## DGDG 16:1_18:3

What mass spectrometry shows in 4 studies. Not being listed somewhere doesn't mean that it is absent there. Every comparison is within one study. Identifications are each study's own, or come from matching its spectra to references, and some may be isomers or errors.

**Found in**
shoot (Arabidopsis thaliana): 2 studies
shoot (Lavandula angustifolia): 1 study
leaf (Zea mays): 1 study